Title: Metabolites detected in feces of C57BL/6J mice on a control Lieber-DeCarli liquid diet (positive-mode LC-MS)

Male C57BL/6J mice received the Lieber-DeCarli control liquid diet for 15 days, and fresh feces were collected on day 15. This control diet matches the ethanol diet's calories with carbohydrate in place of ethanol. Fecal extracts were analysed by untargeted reverse-phase LC-MS in positive ion mode.

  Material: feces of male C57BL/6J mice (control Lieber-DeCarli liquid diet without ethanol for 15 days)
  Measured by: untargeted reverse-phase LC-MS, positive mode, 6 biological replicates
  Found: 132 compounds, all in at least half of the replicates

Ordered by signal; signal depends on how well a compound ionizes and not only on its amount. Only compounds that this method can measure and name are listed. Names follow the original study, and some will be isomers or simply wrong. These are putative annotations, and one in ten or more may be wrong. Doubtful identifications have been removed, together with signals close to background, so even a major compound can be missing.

  LPC 16:0
  LPE 15:0
  Isoleucine
  Hypoxanthine
  Phenylalanine
  LPC 18:0
  Sphingosine
  LPE 16:0
  Pantothenic acid
  Linoleamide
  Tyrosine
  Valine
  LPC 18:1
  Proline
  CAR 16:0
  LPE 18:1
  Methionine
  LPC 18:2
  LPC 16:1
  Choline
  N-Acetylglucosamine
  Citrulline
  Palmitamide
  N-Acetylmuramic acid
  LPE P-16:0
  Spermidine
  Glutamic acid
  Pro-Val
  Ile-Pro
  Phe-Pro
  5-Hydroxyindoleacetic acid
  LPC 14:0
  LPC 15:0
  N-Acetylneuraminic acid
  LPE P-18:0
  Lysine
  LPC 17:0
  LPC 20:4
  Palmitoleoyl ethanolamide
  Leu-Asp
  LPE 16:1
  Uracil
  Thymine
  7-Methylguanine
  N2-Acetyllysine
  Stearoyl ethanolamide
  Urobilin
  Pro-Thr
  Carnitine
  gamma-Glu-Leu
  Deoxycarnitine
  N1-Acetylspermidine
  gamma-Glu-Met
  Tyr-Pro
  Asn-Leu
  N-Acetylcadaverine
  Pro-Phe
  Riboflavin
  Tyr-Ser
  Palmitoylethanolamide
  Dimethylglycine
  Sorbitol
  LPC 20:3
  Methionine sulfoxide
  Pyroglutamic acid
  Biotin
  Oleoyl ethanolamide
  Thr-Leu
  Val-Leu
  N-Acetylmethionine
  Val-Val
  Pro-Glu
  Gly-Leu
  Phe-Val
  Leu-Ile
  Gly-Ile
  Met-Pro
  Pro-Arg
  Gly-Pro
  Phe-Glu
  Ile-Trp
  Leu-Ser
  Creatine
  Linoleoyl ethanolamide
  Val-Phe
  Uric acid
  4-Pyridoxic acid
  Phenylacetylglycine
  Gln-Ile
  LPC 22:6
  Glutamine
  Asn-Pro
  CAR 3:0
  Thr-Pro
  Ala-Leu
  Pyridoxine
  Glu-Tyr
  Tyr-Leu
  Imidazolepropionic acid
  Serine
  Ala-Pro
  3-Hydroxyanthranilic acid
  Gly-Phe
  CAR 4:0
  Lys-Leu
  Val-Glu
  Gly-Val
  Ile-Gly
  His-Leu
  Ala-Phe
  Val-Trp
  Enterolactone
  Ser-Tyr
  Ser-Leu
  Pro-His
  Homovanillic acid
  Cytosine
  Ser-Phe
  Pro-Asn
  Ile-Thr
  Spermine
  Pro-Asp
  Lys-Val
  Ferulic acid
  Histamine
  Pro-Met
  N-Acetylarginine
  Putrescine
  Ile-Gln
  N6-Methyllysine
  Glycerophosphocholine
  Cadaverine

Lysophospholipids lead the list, notably LPC 16:0 and LPE 15:0, together with free amino acids such as isoleucine, phenylalanine, tyrosine and valine. Many short dipeptides and the polyamines spermidine and putrescine are also detected, consistent with protein breakdown and microbial metabolism in the gut lumen.